== Tricin 7-glucoside ==

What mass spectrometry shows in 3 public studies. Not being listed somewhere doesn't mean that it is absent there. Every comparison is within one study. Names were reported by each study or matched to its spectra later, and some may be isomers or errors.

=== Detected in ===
* seed (Oryza sativa) — 1 study
* shoot (Secale cereale) — 1 study
* leaf (Triticum aestivum) — 1 study

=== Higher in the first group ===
* developing grains of field-grown Oryza sativa; 10 vs 7 days after flowering, cultivar Nipponbare: 3.7x (n=4)
* developing grains of field-grown Oryza sativa; 10 vs 7 days after flowering, cultivar Nongken 58: 5.1x (n=4)
* developing grains of field-grown Oryza sativa; 14 vs 10 days after flowering, cultivar Nongken 58: 1.9x (n=4)
* developing grains of field-grown Oryza sativa; 42 vs 28 days after flowering, cultivar Nongken 58: 1.5x (n=4)
* developing grains of field-grown Oryza sativa; 10 vs 7 days after flowering, cultivar Qingfengai: 3.4x (n=4)